# TG 16:0_18:0_18:1

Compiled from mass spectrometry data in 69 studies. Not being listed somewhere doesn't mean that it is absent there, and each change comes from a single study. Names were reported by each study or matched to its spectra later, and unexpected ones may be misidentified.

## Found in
blood plasma (Homo sapiens); 7 studies
blood serum (Homo sapiens); 5 studies
liver (Mus musculus); 5 studies
heart (Mus musculus); 5 studies
blood plasma (Mus musculus); 3 studies
root (Arabidopsis thaliana); 2 studies
embryo (Anopheles gambiae); 1 study
seed (Arabidopsis thaliana); 1 study
shoot (Arabidopsis thaliana); 1 study
coelomic fluid (Azumapecten farreri); 1 study
wing (Bombyx mori); 1 study
BmN cells (Bombyx mori); 1 study
liver (Canis lupus familiaris); 1 study
lung (Canis lupus familiaris); 1 study
lung (Canis lupus familiaris with Toxocara canis); 1 study
seed (Coffea arabica); 1 study
CHO-K1 cells (Cricetulus griseus); 1 study
kidney marrow (Danio rerio); 1 study
whole adult (Drosophila melanogaster); 1 study
blood serum (Gallus gallus); 1 study
peripheral blood mononuclear cells (Homo sapiens); 1 study
HCT116 cells (Homo sapiens); 1 study
iPSC-derived brain organoids (Homo sapiens); 1 study
LIM1215 cells (Homo sapiens); 1 study
NCI-H460 cells (Homo sapiens); 1 study
HEC-1-B cells (Homo sapiens); 1 study
tear fluid (Homo sapiens); 1 study
saliva (Homo sapiens); 1 study
urine (Homo sapiens); 1 study
gingiva (Homo sapiens); 1 study
meningioma (Homo sapiens); 1 study
HepG2 cells (Homo sapiens); 1 study
OVCAR-8 cells (Homo sapiens); 1 study
786-O cells (Homo sapiens); 1 study
corpus callosum (Homo sapiens); 1 study
PANC-1 cells (Homo sapiens); 1 study
SW1990 cells (Homo sapiens); 1 study
skin wound (Mus musculus); 1 study
skin (Mus musculus); 1 study
hepatocytes (Mus musculus); 1 study
milk (Mus musculus); 1 study
renal proximal tubule cells (Mus musculus); 1 study
brain (Mus musculus); 1 study
kidney (Mus musculus); 1 study
cerebral cortex (Mus musculus); 1 study
retina (Mus musculus); 1 study
cultured cells (Mycobacterium smegmatis); 1 study
cultured cells (Mycolicibacterium smegmatis); 1 study
skeletal muscle satellite cells (Ovis aries); 1 study
left ventricle (Papio anubis); 1 study
backfat (Sus scrofa); 1 study
liver (Sus scrofa); 1 study
larva (Tenebrio molitor); 1 study
larva (Thitarodes xiaojinensis); 1 study
larva (Thitarodes xiaojinensis with Ophiocordyceps sinensis); 1 study
berry (Vitis vinifera); 1 study

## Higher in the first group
steroid-induced ONFH stage I/II vs healthy controls [blood plasma of adult humans]: 1.9-fold (n=10)
two-hit HFpEF (high-fat diet + L-NAME) vs control [heart tissue of mice]: 6.3-fold (n=3)
palmitate (0.25 mM, 24 h) vs untreated [human HepG2 hepatoma cells]: 3-fold (n=3)
methionine-choline deficient diet vs control diet [liver of mice]: 5.8-fold (n=6)
MBOAT7 sgRNA vs non-targeting sgRNA, both with empty vector [human OVCAR-8 ovarian carcinoma cells]: 1.9-fold (n=3)

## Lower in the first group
maternal AgTL2 knockdown vs dsGFP control, embryos at 22-24 h after laying [embryos laid by blood-fed Anopheles gambiae females]: 2.2-fold (n=3)
ECI2 overexpression vs negative control vector [human HCT116 colorectal cancer cells]: 2.4-fold (n=3)
tunicamycin (100 ng/ml) vs DMSO, IRE1A-complemented double mutant [roots of 14-day-old Arabidopsis thaliana seedlings grown in vitro]: 1.7-fold (n=6)
IRE1A-complemented vs ire1a ire1b double mutant, both on tunicamycin [shoots of 14-day-old Arabidopsis thaliana seedlings grown in vitro]: 2.1-fold (n=6)
dry eye disease vs healthy [human tear fluid collected on Schirmer strips]: 1.5-fold (n=3)